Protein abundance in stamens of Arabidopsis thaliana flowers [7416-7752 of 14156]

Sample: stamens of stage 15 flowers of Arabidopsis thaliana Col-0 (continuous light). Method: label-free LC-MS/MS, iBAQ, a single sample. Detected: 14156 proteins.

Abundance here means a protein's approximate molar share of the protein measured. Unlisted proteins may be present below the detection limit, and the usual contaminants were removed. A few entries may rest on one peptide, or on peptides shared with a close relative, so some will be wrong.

- At3g62140, FAM192A/Fyv6 N-terminal domain-containing protein [AT3G62140]	5.6 ppm
- NPGR2, Protein NPGR2 [Q66GN3]	5.6 ppm
- LSM5, Sm-like protein LSM5 [Q9FKB0]	5.6 ppm
- RRP41, Exosome complex component RRP41 homolog [Q9SP08]	5.6 ppm
- DTX34, Protein DETOXIFICATION 34 [F4JH46]	5.6 ppm
- At1g54730, Sugar transporter ERD6-like 5 [Q3ECP7]	5.6 ppm
- NAC055, NAC domain-containing protein 55 [Q9LDY8]	5.6 ppm
- CKB3, Casein kinase II subunit beta-3 [O81275]	5.6 ppm
- At3g06330, RING/U-box superfamily protein [AT3G06330]	5.6 ppm
- LPXC5 [AT1G25210]	5.6 ppm
- At3g03120, ADP-ribosylation factor [AT3G03120]	5.6 ppm
- TSC10A, 3-dehydrosphinganine reductase TSC10A [Q0WRJ2]	5.6 ppm
- GT19, Probable xyloglucan galactosyltransferase GT19 [Q9SUW1]	5.6 ppm
- At3g48470, Uncharacterized protein [AT3G48470]	5.6 ppm
- FLN1, Fructokinase-like 1, chloroplastic [Q9M394]	5.6 ppm
- At5g56450, Probable ADP,ATP carrier protein At5g56450 [Q9FM86]	5.6 ppm
- At5g66950, Uncharacterized protein At5g66950 [AT5G66950]	5.6 ppm
- SWI3B, SWI/SNF complex subunit SWI3B [Q84JG2]	5.6 ppm
- CLC-A, Chloride channel protein CLC-a [P92941]	5.5 ppm
- EFL2, Protein ELF4-LIKE 2 [Q94BS8]	5.5 ppm
- At1g03760, Prefoldin chaperone subunit family protein [AT1G03760]	5.5 ppm
- At3g12590, Uncharacterized protein [AT3G12590]	5.5 ppm
- At1g32160, At1g32160/F3C3_6 [AT1G32160]	5.5 ppm
- AIP2, E3 ubiquitin-protein ligase AIP2 [Q8RXD3]	5.5 ppm
- At4g20840, Berberine bridge enzyme-like 21 [Q9SVG3]	5.5 ppm
- At5g21080, Uncharacterized protein [AT5G21080]	5.5 ppm
- At1g67865, At1g67862/At1g67862 [AT1G67865]	5.5 ppm
- NERD, Zinc finger CCCH domain-containing protein 19 [Q9SIV5]	5.5 ppm
- At1g52370, Large ribosomal subunit protein uL22c [AT1G52370]	5.5 ppm
- KIC, Calcium-binding protein KIC [Q9ZPX9]	5.5 ppm
- MCM4, DNA replication licensing factor MCM4 [Q0WVF5]	5.5 ppm
- PREP2, Presequence protease 2, chloroplastic/mitochondrial [Q8VY06]	5.5 ppm
- ATOBGM, Probable GTP-binding protein OBGM, mitochondrial [F4HSD4]	5.5 ppm
- At5g16810, Protein kinase domain-containing protein [AT5G16810]	5.5 ppm
- PCMP-E54, Pentatricopeptide repeat-containing protein At1g26900, mitochondrial [Q9ZVG8]	5.5 ppm
- SLD1, Delta(8)-fatty-acid desaturase 1 [Q9ZRP7]	5.5 ppm
- HIPP05, Heavy metal-associated isoprenylated plant protein 5 [Q9SJL2]	5.5 ppm
- CPK26, Calcium-dependent protein kinase 26 [Q9SZM3]	5.5 ppm
- MED32, Mediator of RNA polymerase II transcription subunit 32 [Q84VW5]	5.5 ppm
- LTPG7, Non-specific lipid transfer protein GPI-anchored 7 [Q6NLF7]	5.5 ppm
- BXL2, Probable beta-D-xylosidase 2 [Q94KD8]	5.5 ppm
- At1g09800, tRNA pseudouridine synthase [AT1G09800]	5.5 ppm
- BZIP34, Basic leucine zipper 34 [F4IN23]	5.5 ppm
- At1g67050, Uncharacterized protein [AT1G67050]	5.5 ppm
- At3g17430, Probable sugar phosphate/phosphate translocator At3g17430 [Q9LRP2]	5.5 ppm
- At1g21000, (thale cress) hypothetical protein [AT1G21000]	5.5 ppm
- At2g46630, Putative extensin [AT2G46630]	5.5 ppm
- At1g32928, Avr9/Cf-9 rapidly elicited protein [AT1G32928]	5.5 ppm
- CSLC4, Xyloglucan glycosyltransferase 4 [Q9LJP4]	5.5 ppm
- At5g55950, Nucleotide-sugar uncharacterized transporter 2 [Q9FG70]	5.5 ppm
- At3g19900, AT3G19900 protein [AT3G19900]	5.5 ppm
- At1g57777, ECA1 gametogenesis family protein (DUF784) [AT1G57777]	5.5 ppm
- At5g04440, (thale cress) hypothetical protein [AT5G04440]	5.5 ppm
- NHX2, Sodium/hydrogen exchanger 2 [Q56XP4]	5.5 ppm
- At3g13227, At3g13227 [AT3G13227]	5.5 ppm
- MTM1, Phosphatidylinositol-3-phosphatase myotubularin-1 [F4J3T8]	5.5 ppm
- At4g14200, Uncharacterized protein At4g14200 [AT4G14200]	5.5 ppm
- PP2CA, Protein phosphatase 2C 37 [P49598]	5.5 ppm
- GSTU24, Glutathione S-transferase U24 [Q9SHH6]	5.4 ppm
- At5g38060, Carboxypeptidase [AT5G38060]	5.4 ppm
- At5g05210, AT5g05210/K2A11_8 [AT5G05210]	5.4 ppm
- AAE20, Benzoate--CoA ligase, peroxisomal [Q9SS01]	5.4 ppm
- At5g17670, GPI inositol-deacylase [AT5G17670]	5.4 ppm
- AT5G51150	5.4 ppm
- At4g13550, Uncharacterized protein At4g13550 [AT4G13550]	5.4 ppm
- At5g57370, U4/U6.U5 small nuclear ribonucleoprotein 27kDa protein domain-containing protein [AT5G57370]	5.4 ppm
- HHP1, Heptahelical transmembrane protein 1 [Q93ZH9]	5.4 ppm
- At1g75980, Single hybrid motif superfamily protein [AT1G75980]	5.4 ppm
- ICMEL1, Probable isoprenylcysteine alpha-carbonyl methylesterase ICMEL1 [Q8VYP9]	5.4 ppm
- PTAC6, PLASTID TRANSCRIPTIONALLY ACTIVE protein 6, chloroplastic [Q9XI19]	5.4 ppm
- CLC-D, Chloride channel protein CLC-d [P92943]	5.4 ppm
- JMT, Jasmonate O-methyltransferase [Q9AR07]	5.4 ppm
- PIMT2, Protein-L-isoaspartate O-methyltransferase 2 [Q64J17]	5.4 ppm
- At5g27990, Pre-rRNA-processing protein TSR2 [AT5G27990]	5.4 ppm
- CXE11, Probable carboxylesterase 11 [Q9LK21]	5.4 ppm
- At1g11200, Organic solute transporter ostalpha protein (DUF300) [AT1G11200]	5.4 ppm
- CHX1, Cation/H(+) antiporter 1 [Q9SA37]	5.4 ppm
- EXL5, Protein EXORDIUM-like 5 [Q9SII5]	5.4 ppm
- RABA1I, Ras-related protein RABA1i [Q9S810]	5.4 ppm
- FRO4, Ferric reduction oxidase 4 [Q8W110]	5.4 ppm
- At1g10280, At1g10280 [AT1G10280]	5.4 ppm
- ELIP1, Early light-induced protein 1, chloroplastic [P93735]	5.4 ppm
- ECT4, YTH domain-containing protein ECT4 [A0A1P8AS03]	5.4 ppm
- THO7B, THO complex subunit 7B [Q9M8T6]	5.4 ppm
- At1g12930, Exportin-1/Importin-beta-like domain-containing protein [AT1G12930]	5.4 ppm
- BSH, Chromatin structure-remodeling complex protein BSH [P93045]	5.4 ppm
- At4g38420, AT4G38420 protein [AT4G38420]	5.4 ppm
- AVT1D, Amino acid transporter AVT1D [Q8GYS4]	5.4 ppm
- PHYE, Phytochrome E [P42498]	5.4 ppm
- ENAP1, Trihelix transcription factor ENAP1 [Q8VZI9]	5.4 ppm
- RPS27AA, Ubiquitin-ribosomal protein eS31z fusion protein [P59271]	5.4 ppm
- XBAT35, Putative E3 ubiquitin-protein ligase XBAT35 [Q4FE47]	5.4 ppm
- At1g28570, GDSL esterase/lipase At1g28570 [Q9FXJ1]	5.4 ppm
- PIR, Protein PIR [Q5S2C3]	5.4 ppm
- PUB41, U-box domain-containing protein 41 [Q0WUF6]	5.4 ppm
- FH13, Formin-like protein 13 [Q9LVN1]	5.4 ppm
- At3g10030, UMP kinase [AT3G10030]	5.4 ppm
- SCC3, Sister-chromatid cohesion protein 3 [O82265]	5.4 ppm
- CSTF64, Cleavage stimulating factor 64 [Q9M9G6]	5.4 ppm
- NBS1, Nibrin homolog [Q0H8D7]	5.4 ppm
- PUP5, Probable purine permease 5 [Q9ZUH3]	5.3 ppm
- At4g17270, Putative MO25-like protein At4g17270 [Q9M0M4]	5.3 ppm
- OTU4, OVARIAN TUMOR DOMAIN-containing deubiquitinating enzyme 4 [Q8LBZ4]	5.3 ppm
- At2g03420, Uncharacterized protein At2g03420 [AT2G03420]	5.3 ppm
- AMC3, Metacaspase-3 [Q9FMG1]	5.3 ppm
- PRA1B6, PRA1 family protein B6 [Q9LYQ4]	5.3 ppm
- At3g42630, Pentatricopeptide repeat-containing protein At3g42630 [Q9M2A1]	5.3 ppm
- At2g24330, Uncharacterized protein At2g24330 [Q9ZQ34]	5.3 ppm
- AXY4, Xyloglucan O-acetyltransferase 1 [O04523]	5.3 ppm
- At5g49530, SIN-like family protein [AT5G49530]	5.3 ppm
- PRA1A1, PRA1 family protein A1 [Q9LZM7]	5.3 ppm
- ABCG36, ABC transporter G family member 36 [Q9XIE2]	5.3 ppm
- VAMP724, Vesicle-associated membrane protein 724 [O23429]	5.3 ppm
- At1g69980, At1g69980 [AT1G69980]	5.3 ppm
- At5g58530, Glutaredoxin domain-containing protein [AT5G58530]	5.3 ppm
- EP3, Endochitinase EP3 [Q9M2U5]	5.3 ppm
- MRG1, Protein MRG1 [Q94C32]	5.3 ppm
- At3g09860, Uncharacterized protein [AT3G09860]	5.3 ppm
- SCRL10, Defensin-like protein 242 [P82629]	5.3 ppm
- CML41, Probable calcium-binding protein CML41 [Q8L3R2]	5.3 ppm
- AT1G80620	5.3 ppm
- SPP3B, Probable sucrose-phosphatase 3b [Q93XN8]	5.3 ppm
- At1g17540, RING-type E3 ubiquitin transferase [AT1G17540]	5.3 ppm
- At1g34270, Exostosin family protein [AT1G34270]	5.3 ppm
- PMEI3, Pectinesterase inhibitor 3 [Q84WE4]	5.3 ppm
- PPRD2, Polyprenal reductase 2 [Q9SI62]	5.3 ppm
- VPS60-2, Vacuolar protein sorting-associated protein 60.2 [Q9FMC5]	5.3 ppm
- ANN4, Annexin D4 [Q9ZVJ6]	5.3 ppm
- At5g19590, (thale cress) hypothetical protein [AT5G19590]	5.3 ppm
- At3g25580, Thioredoxin domain-containing protein [AT3G25580]	5.3 ppm
- GA2OX6, Gibberellin 2-beta-dioxygenase 6 [Q9FZ21]	5.3 ppm
- ACS10, Probable aminotransferase ACS10 [Q9LQ10]	5.3 ppm
- FIP2, FH protein interacting protein FIP2 [Q9SE95]	5.3 ppm
- HCS1, Biotin--protein ligase 1, chloroplastic [Q9SL92]	5.3 ppm
- RALFL26, Protein RALF-like 26 [Q0V822]	5.3 ppm
- At2g28120, Uncharacterized protein [AT2G28120]	5.2 ppm
- AGD3, ADP-ribosylation factor GTPase-activating protein AGD3 [Q5W7F2]	5.2 ppm
- CBL1, Calcineurin B-like protein 1 [O81445]	5.2 ppm
- At4g30490, AFG1-like ATPase family protein [AT4G30490]	5.2 ppm
- CAT4, Cationic amino acid transporter 4, vacuolar [Q8W4K3]	5.2 ppm
- At5g52370, 28S ribosomal S34 protein [AT5G52370]	5.2 ppm
- OPT2, Oligopeptide transporter 2 [O04514]	5.2 ppm
- At4g33490, Eukaryotic aspartyl protease family protein [AT4G33490]	5.2 ppm
- CAF1-10, Probable CCR4-associated factor 1 homolog 10 [Q9LEU4]	5.2 ppm
- RBCX2, Chaperonin-like RbcX protein 2, chloroplastic [Q8L9X2]	5.2 ppm
- UBC16, Probable ubiquitin-conjugating enzyme E2 16 [Q9FWT2]	5.2 ppm
- 4CL2, 4-coumarate--CoA ligase 2 [Q9S725]	5.2 ppm
- DGK1, Diacylglycerol kinase 1 [Q39017]	5.2 ppm
- ABCG13, ABC transporter G family member 13 [Q9C8J8]	5.2 ppm
- PGDH3, D-3-phosphoglycerate dehydrogenase 3, chloroplastic [Q9LT69]	5.2 ppm
- MYB57, Transcription factor MYB57 [Q9SSA1]	5.2 ppm
- CML12, Calmodulin-like protein 12 [P25071]	5.2 ppm
- At3g18230, Uncharacterized protein At3g18230 [AT3G18230]	5.2 ppm
- At1g15480, Pentatricopeptide repeat-containing protein At1g15480, mitochondrial [Q9XI21]	5.2 ppm
- GALT5, Hydroxyproline O-galactosyltransferase GALT5 [Q8RX55]	5.2 ppm
- SEC1B, Protein transport Sec1b [Q9SZ77]	5.2 ppm
- CUL3B, Cullin-3B [Q9C9L0]	5.2 ppm
- APD2, E3 ubiquitin-protein ligase APD2 [Q6DBH0]	5.2 ppm
- LARP1B, La-related protein 1B [Q8RWR2]	5.2 ppm
- At1g35180, At1g35180 [AT1G35180]	5.2 ppm
- FBL8, Putative F-box/LRR-repeat protein 8 [Q9S9X4]	5.2 ppm
- MIEL1, E3 ubiquitin-protein ligase MIEL1 [Q8VZK0]	5.2 ppm
- TBL5, Protein trichome birefringence-like 5 [F4K5K4]	5.2 ppm
- DGAT1, Diacylglycerol O-acyltransferase 1 [Q9SLD2]	5.2 ppm
- At1g77020, DNAJ heat shock N-terminal domain-containing protein [AT1G77020]	5.2 ppm
- At1g15810, Small ribosomal subunit protein uS15c [AT1G15810]	5.2 ppm
- At5g15880, At5g15880 [AT5G15880]	5.2 ppm
- CYP81F1, Cytochrome P450 81F1 [O65790]	5.2 ppm
- NAC035, NAC domain-containing protein 35 [Q9ZVP8]	5.2 ppm
- At5g20050, Probable receptor-like protein kinase At5g20050 [Q94C25]	5.2 ppm
- NPF6.2, Protein NRT1/ PTR FAMILY 6.2 [Q9SZY4]	5.2 ppm
- NUP88, Nuclear pore complex protein NUP88 [Q9FFK6]	5.2 ppm
- SBT2.2, Subtilisin-like protease SBT2.2 [Q9SUN6]	5.2 ppm
- XPO1B, Protein EXPORTIN 1B [F4IZR5]	5.2 ppm
- At1g71810, Uncharacterized aarF domain-containing protein kinase At1g71810, chloroplastic [Q94BU1]	5.2 ppm
- CAMTA3, Calmodulin-binding transcription activator 3 [Q8GSA7]	5.2 ppm
- At5g51520, (thale cress) hypothetical protein [AT5G51520]	5.2 ppm
- At3g14910, At3g14910 [AT3G14910]	5.1 ppm
- CKB2, Casein kinase II subunit beta-2 [P40229]	5.1 ppm
- DJ1F, DJ-1 protein homolog F [Q9M1G8]	5.1 ppm
- AT1G34770	5.1 ppm
- At4g21010, Transcription initiation factor IIE subunit beta [AT4G21010]	5.1 ppm
- CYCT1-4, Cyclin-T1-4 [Q8GYM6]	5.1 ppm
- AT5G22850	5.1 ppm
- At3g62970, Zinc finger (C3HC4-type RING finger) family protein [AT3G62970]	5.1 ppm
- THAL, Protein THALLO [Q8L3P4]	5.1 ppm
- ETG1, Mini-chromosome maintenance complex-binding protein [Q501D5]	5.1 ppm
- DTX13, Protein DETOXIFICATION 13 [Q94AL1]	5.1 ppm
- AVT1B, Amino acid transporter AVT1B [F4JE35]	5.1 ppm
- At1g25510, Eukaryotic aspartyl protease family protein [AT1G25510]	5.1 ppm
- NFD2, Protein NUCLEAR FUSION DEFECTIVE 2 [Q9FYL8]	5.1 ppm
- At4g00755, F-box protein At4g00755 [Q8LG03]	5.1 ppm
- MTB, N6-adenosine-methyltransferase non-catalytic subunit MTB [Q94AI4]	5.1 ppm
- NLP1, Protein NLP1 [Q8H111]	5.1 ppm
- At1g31020, Thioredoxin O2, mitochondrial [Q93VQ9]	5.1 ppm
- At2g06010, AT2G06010 protein [AT2G06010]	5.1 ppm
- At3g53980, (thale cress) hypothetical protein [AT3G53980]	5.1 ppm
- BZIP68, bZIP transcription factor 68 [Q84LG2]	5.1 ppm
- TATB, Sec-independent protein translocase protein TATB, chloroplastic [Q9XH75]	5.1 ppm
- At1g04830, Ypt/Rab-GAP domain of gyp1p superfamily protein [AT1G04830]	5.1 ppm
- At5g27820, (thale cress) hypothetical protein [AT5G27820]	5.1 ppm
- FTA, Protein farnesyltransferase/geranylgeranyltransferase type-1 subunit alpha [Q9LX33]	5.1 ppm
- At5g65687, Probable sphingolipid transporter spinster homolog 1 [Q6NMN6]	5.1 ppm
- At3g23760, (thale cress) hypothetical protein [AT3G23760]	5.1 ppm
- At5g12190, Splicing factor 3B subunit 6-like protein [Q9FMP4]	5.1 ppm
- At3g53950, Aldehyde oxidase GLOX [AT3G53950]	5.1 ppm
- At5g43745, Putative ion channel POLLUX-like 2 [Q940Y9]	5.1 ppm
- JOX4, Jasmonate-induced oxygenase 4 [O80449]	5.1 ppm
- MPK12, Mitogen-activated protein kinase 12 [Q8GYQ5]	5.1 ppm
- MYOB5, Probable myosin-binding protein 5 [Q9LMC8]	5.1 ppm
- At2g44200, At2g44200/F6E13.34 [AT2G44200]	5.1 ppm
- SDR3c, Short-chain dehydrogenase reductase 3c [O80714]	5.1 ppm
- CYCL1-1, Cyclin-L1-1 [Q8RWV3]	5.1 ppm
- ABCG34, ABC transporter G family member 34 [Q7PC87]	5.1 ppm
- GLE1, mRNA export factor GLE1 [Q0WPZ7]	5.1 ppm
- At5g63670, Transcription elongation factor SPT4 homolog 2 [Q94C60]	5.1 ppm
- At5g16250, Transmembrane protein [AT5G16250]	5.1 ppm
- BHLH81, Transcription factor bHLH81 [Q9M0R0]	5.1 ppm
- SAMC2, Probable S-adenosylmethionine carrier 2, chloroplastic [F4HT41]	5.1 ppm
- At4g25940, Putative clathrin assembly protein At4g25940 [Q8VYT2]	5.1 ppm
- ALF4, Aberrant root formation protein 4 [Q84VX3]	5.1 ppm
- At3g58530, F-box protein At3g58530 [Q8LB33]	5.1 ppm
- At1g60000, AT1G60000 protein [AT1G60000]	5.1 ppm
- AT1G78880	5.1 ppm
- DDR4, DDT domain-containing protein DDR4 [F4IDY7]	5.1 ppm
- ATILP1 [AT1G17210]	5.1 ppm
- ABCE1, ABC transporter E family member 1 [Q9LID6]	5.1 ppm
- At2g38480, CASP-like protein 4B1 [Q8LE26]	5.1 ppm
- P67, Pentatricopeptide repeat-containing protein At4g16390, chloroplastic [Q8GWE0]	5.1 ppm
- CID12, Polyadenylate-binding protein-interacting protein 12 [Q9S7N9]	5.1 ppm
- At2g02910, (thale cress) hypothetical protein [AT2G02910]	5.1 ppm
- PFK2, ATP-dependent 6-phosphofructokinase 2 [Q9FIK0]	5 ppm
- PHYC, Phytochrome C [P14714]	5 ppm
- At5g14710, (thale cress) hypothetical protein [AT5G14710]	5 ppm
- AAO2, Indole-3-acetaldehyde oxidase [Q7G192]	5 ppm
- DER1, Derlin-1 [Q8VZU9]	5 ppm
- RFS5, Probable galactinol--sucrose galactosyltransferase 5 [Q9FND9]	5 ppm
- LPCAT2, Lysophospholipid acyltransferase 2 [Q9CAN8]	5 ppm
- At1g22660, Polynucleotide adenylyltransferase family protein [AT1G22660]	5 ppm
- MED16, Mediator of RNA polymerase II transcription subunit 16 [F4JGZ1]	5 ppm
- SFH5, Phosphatidylinositol/phosphatidylcholine transfer protein SFH5 [Q8GXC6]	5 ppm
- At2g31740, S-adenosyl-L-methionine-dependent methyltransferases superfamily protein [AT2G31740]	5 ppm
- LCV1, Protein LIKE COV 1 [Q8VY49]	5 ppm
- PBS1, Serine/threonine-protein kinase PBS1 [Q9FE20]	5 ppm
- HAL3A, Phosphopantothenoylcysteine decarboxylase [Q9SWE5]	5 ppm
- At2g05310, Transmembrane protein [AT2G05310]	5 ppm
- ATG18C, Autophagy-related protein 18c [Q8GYD7]	5 ppm
- At5g14285, TLC domain-containing protein At5g14285 [Q8GYK7]	5 ppm
- AT4G17420	5 ppm
- RTM1, Protein RESTRICTED TEV MOVEMENT 1 [Q9SE37]	5 ppm
- At5g63000, Complex I assembly factor TIMMDC1, mitochondrial [AT5G63000]	5 ppm
- PLDZETA1, Phospholipase D zeta 1 [Q9LRZ5]	5 ppm
- TON1B, Protein TONNEAU 1b [Q9FQ24]	5 ppm
- ACS12, Probable aminotransferase ACS12 [Q8GYY0]	5 ppm
- PUP1, Purine permease 1 [Q9FZ96]	5 ppm
- KIN7A, Kinesin-like protein KIN-7A [Q8S905]	5 ppm
- GRXC14, Glutaredoxin-C14 [Q9LYC5]	5 ppm
- ALIS1, ALA-interacting subunit 1 [Q9LTW0]	5 ppm
- At1g22970, Cyclin-D1-binding protein [AT1G22970]	5 ppm
- RS31A, Serine/arginine-rich splicing factor RS31A [Q9ZPX8]	5 ppm
- At5g58300, Probable inactive receptor kinase At5g58300 [Q9LVM0]	5 ppm
- At4g08940, At4g08940 [AT4G08940]	5 ppm
- HEXO2, Beta-hexosaminidase 2 [Q9SYK0]	5 ppm
- At1g22330, RRM domain-containing protein [AT1G22330]	5 ppm
- At5g38520, AB hydrolase-1 domain-containing protein [AT5G38520]	5 ppm
- APRR1, Two-component response regulator-like APRR1 [Q9LKL2]	5 ppm
- UPL6, E3 ubiquitin-protein ligase UPL6 [Q8RWB8]	5 ppm
- EER5, Enhanced ethylene response protein 5 [Q8GWE6]	5 ppm
- XYN3, Endo-1,4-beta-xylanase 3 [F4JG10]	5 ppm
- At5g60580, (thale cress) hypothetical protein [AT5G60580]	5 ppm
- CPK28, Calcium-dependent protein kinase 28 [Q9FKW4]	5 ppm
- FUT1, Galactoside 2-alpha-L-fucosyltransferase [Q9SWH5]	5 ppm
- PEX19-2, Peroxisome biogenesis protein 19-2 [Q94EI3]	5 ppm
- BCA6, Beta carbonic anhydrase 6, mitochondrial [Q9C6F5]	5 ppm
- At1g29960, Peptidase S26 domain-containing protein [AT1G29960]	5 ppm
- At2g01080, Expressed protein [AT2G01080]	5 ppm
- TMN5, Transmembrane 9 superfamily member 5 [F4HW17]	5 ppm
- At2g27830, Expressed protein [AT2G27830]	4.9 ppm
- rpoC2, DNA-directed RNA polymerase subunit beta'' [P56764]	4.9 ppm
- At4g33140, AT4g33140/F4I10_70 [AT4G33140]	4.9 ppm
- PDS5E, Sister chromatid cohesion protein PDS5 homolog E [Q9S9P0]	4.9 ppm
- PNSL4, Photosynthetic NDH subunit of lumenal location 4, chloroplastic [Q9SCY3]	4.9 ppm
- IQM3, IQ domain-containing protein IQM3 [Q9LFA4]	4.9 ppm
- CYCT1-5, Cyclin-T1-5 [Q9FKE6]	4.9 ppm
- At5g11600, Uncharacterized protein At5g11600 [AT5G11600]	4.9 ppm
- At2g44260, DUF946 family protein (DUF946) [AT2G44260]	4.9 ppm
- At1g36980, (thale cress) hypothetical protein [AT1G36980]	4.9 ppm
- EXPA9, Expansin-A9 [Q9LZ99]	4.9 ppm
- At5g10060, Uncharacterized protein At5g10060 [AT5G10060]	4.9 ppm
- At4g01883, Coenzyme Q-binding protein COQ10 START domain-containing protein [AT4G01883]	4.9 ppm
- At5g44410, Berberine bridge enzyme-like 27 [Q9FI25]	4.9 ppm
- At4g10955, GDSL esterase/lipase At4g10955 [Q680C0]	4.9 ppm
- AT3G05990	4.9 ppm
- At1g77122, At1g77122 [AT1G77122]	4.9 ppm
- At3g17330, YTH domain-containing family protein [AT3G17330]	4.9 ppm
- At1g05840, Eukaryotic aspartyl protease family protein [AT1G05840]	4.9 ppm
- At3g60480, StAR lipid transfer-like protein [AT3G60480]	4.9 ppm
- PHYL2.2, Phytolongin Phyl2.2 [Q9LVV3]	4.9 ppm
- At3g30380, Alpha/beta-Hydrolases superfamily protein [AT3G30380]	4.9 ppm
- IRE, Probable serine/threonine protein kinase IRE [Q9LE81]	4.9 ppm
- At3g15350, AT3g15350/K7L4_15 [AT3G15350]	4.9 ppm
- YAK1, Dual specificity protein kinase YAK1 homolog [Q8RWH3]	4.9 ppm
- AT5G22430	4.9 ppm
- At3g20040, Hexokinase-4 [Q56XE8]	4.9 ppm
- PTAC12, Protein PLASTID TRANSCRIPTIONALLY ACTIVE 12, chloroplastic [F4IHY7]	4.9 ppm
- TBL45, Protein trichome birefringence-like 45 [O80872]	4.9 ppm
- At2g11000, Uncharacterized protein At2g11000 [AT2G11000]	4.9 ppm
- CPP1, Protein CHAPERONE-LIKE PROTEIN OF POR1, chloroplastic [Q9FN50]	4.9 ppm
- EGY1, Probable zinc metalloprotease EGY1, chloroplastic [Q949Y5]	4.9 ppm
- At2g47250, Probable pre-mRNA-splicing factor ATP-dependent RNA helicase DEAH3 [O22899]	4.9 ppm
- MED17, Mediator of RNA polymerase II transcription subunit 17 [F4K460]	4.9 ppm
- GA2, Ent-kaur-16-ene synthase, chloroplastic [Q9SAK2]	4.9 ppm
- At1g04990, Zinc finger CCCH domain-containing protein 3 [Q94AD9]	4.9 ppm
- SNAP33, SNAP25 homologous protein SNAP33 [Q9S7P9]	4.9 ppm
- At2g28450, Zinc finger CCCH domain-containing protein 24 [Q8L7S3]	4.9 ppm
- NDA1, Internal alternative NAD(P)H-ubiquinone oxidoreductase A1, mitochondrial [Q8GWA1]	4.9 ppm
- GRP16, Tapetal oleosin GRP-16 [Q9LY08]	4.8 ppm
- At4g38225, Glycerol kinase [AT4G38225]	4.8 ppm
- AT4G17010	4.8 ppm
- GNT2, Alpha-1,6-mannosyl-glycoprotein 2-beta-N-acetylglucosaminyltransferase [Q9FT88]	4.8 ppm
- LAF3, Protein LONG AFTER FAR-RED 3 [A0A1I9LN01]	4.8 ppm
- MCM3, DNA replication licensing factor MCM3 [Q9FL33]	4.8 ppm
- At1g16270, Putative Ser/Thr protein kinase [AT1G16270]	4.8 ppm
- GFT1, GDP-fucose transporter 1 [Q84L08]	4.8 ppm
- AT5G59770	4.8 ppm
- MCM2, DNA replication licensing factor MCM2 [Q9LPD9]	4.8 ppm
- At3g45090, P-loop NTPase domain-containing protein LPA1 homolog 2 [Q93ZS1]	4.8 ppm
- At5g10090, Uncharacterized protein At5g10090 [AT5G10090]	4.8 ppm
- MIOX2, Inositol oxygenase 2 [O82200]	4.8 ppm
- At2g47020, Peptide chain release factor 1, mitochondrial [A2RVR7]	4.8 ppm
- AHP5, Histidine-containing phosphotransfer protein 5 [Q8L9T7]	4.8 ppm
- PPC6-6, Probable protein phosphatase 2C 1 [Q9LR65]	4.8 ppm
- At1g73930, AT1G73930 protein [AT1G73930]	4.8 ppm
- At4g23860, PHD finger protein-like protein [AT4G23860]	4.8 ppm
- PNP2, Polyribonucleotide nucleotidyltransferase 2, mitochondrial [Q9S7G6]	4.8 ppm
- At2g25270, Uncharacterized protein At2g25270 [AT2G25270]	4.8 ppm
- At2g03690, Ubiquinone biosynthesis protein COQ4 homolog, mitochondrial [Q9ZPR0]	4.8 ppm